**PC O-44:6**

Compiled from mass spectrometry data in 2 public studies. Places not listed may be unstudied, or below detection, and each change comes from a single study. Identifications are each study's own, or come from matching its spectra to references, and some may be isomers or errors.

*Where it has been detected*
blood plasma (Macaca mulatta with Plasmodium knowlesi)  1 study
blood plasma (Rattus norvegicus)  1 study

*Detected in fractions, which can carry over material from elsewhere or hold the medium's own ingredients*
bone marrow, blood plasma (Macaca mulatta with Plasmodium knowlesi)  1 study